**Metabolites detected in mouse serum by HILIC LC-MS, positive ion mode**

Serum was taken from mice in a study of gut fungi in fatty liver disease (MASLD). The study used high-fat-diet-fed mice, examined oral administration of the fungus Rhizopus microsporus, and looked at the lipid mediator 13(S)-HODE. Control and treated animals are pooled here. Positive ion mode favours basic and zwitterionic compounds such as acylcarnitines, choline lipids and amino acids.

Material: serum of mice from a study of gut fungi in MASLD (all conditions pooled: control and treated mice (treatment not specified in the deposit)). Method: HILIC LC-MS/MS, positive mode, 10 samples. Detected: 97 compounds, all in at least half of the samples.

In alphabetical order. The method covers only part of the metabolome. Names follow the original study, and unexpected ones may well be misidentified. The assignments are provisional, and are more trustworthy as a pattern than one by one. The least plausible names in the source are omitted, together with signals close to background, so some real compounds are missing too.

1-Methylhistidine
1-Methylnicotinamide
3-Ureidoisobutyric acid
3-Ureidopropionic acid
5-Aminovaleric acid betaine
Adenine
ADMA
Anserine
Arginine
Betaine
CAR 12:0
CAR 14:0
CAR 14:1
CAR 14:2
CAR 16:0
CAR 16:1
CAR 18:1
CAR 2:0
CAR 3:0
CAR 4:0
CAR 4:0;COOH
CAR 4:0;OH
CAR 5:0
CAR 6:0
CAR 8:0
Carnitine
Choline
Creatine
Creatinine
delta-Guanidinovaleric acid
Glycerophosphocholine
Histidine
Imidazoleacetic acid
LPC 14:0
LPC 16:0
LPC 16:1
LPC 17:0
LPC 18:0
LPC 18:2
LPC 20:0
LPC 20:1
LPC 20:5
LPC 22:6
LPC O-16:0
LPC O-18:1
LPC P-16:0
LPE 16:0
LPE 18:0
Lysine
Methylguanidine
Methylimidazoleacetic acid
N-Acetylarginine
N6,N6,N6-Trimethyllysine
Ornithine
PC 14:0_16:0
PC 16:0_16:0
PC 16:0_18:1
PC 16:0_20:4
PC 18:0_20:4
PC 18:1_18:1
PC 34:2
PC 34:3
PC 35:2
PC 35:4
PC 36:5
PC 37:2
PC 38:6
PC 40:5
PC 40:6
PC O-16:0/18:1
PC O-16:0/20:4
PC O-16:0_22:6
PC P-18:0/20:4
PC P-18:0/22:6
PE 16:0_22:6
PE 18:2_18:2
PE 34:2
PE P-18:0/20:4
Phenylalanine
Phosphocholine
Pipecolic acid
Pro-Hyp
Proline
Serotonin
SM 18:1;O2/14:0
SM 18:1;O2/17:0
SM 18:1;O2/18:0
SM 18:1;O2/20:0
SM 18:1;O2/24:1
SM 34:1;O2
SM 36:2;O2
Stachydrine
Taurochenodeoxycholic acid
Threonine
Trimethylamine N-oxide
Tryptophan
Tyrosine

Acylcarnitines ranging from acetylcarnitine to long-chain species appear alongside free carnitine, choline, betaine and creatine. Choline-containing lipids are well represented: lysophosphatidylcholines, phosphatidylcholines including ether and plasmalogen forms, and sphingomyelins. Trimethylamine N-oxide and stachydrine, a plant-derived betaine, most likely reflect diet and gut microbial metabolism.